## PE P-40:5

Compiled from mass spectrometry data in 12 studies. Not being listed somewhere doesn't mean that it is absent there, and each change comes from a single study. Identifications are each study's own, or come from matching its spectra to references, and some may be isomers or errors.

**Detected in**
blood plasma (Homo sapiens) [2 studies]
skeletal muscle (Homo sapiens) [1 study]
heart left ventricle (Homo sapiens) [1 study]
breast milk (Homo sapiens) [1 study]
colorectal cancer organoids (Homo sapiens) [1 study]
monocyte-derived macrophages (Homo sapiens with Mycobacterium tuberculosis) [1 study]
gastrocnemius muscle (Mus musculus) [1 study]
heart (Mus musculus) [1 study]
brown adipose tissue (Mus musculus) [1 study]
cerebral cortex (Mus musculus) [1 study]

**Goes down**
FACS sorting vs directly pelleted, in thioglycollate-elicited peritoneal macrophages of 12-week-old C57BL/6 mice: 1.5-fold (n=5)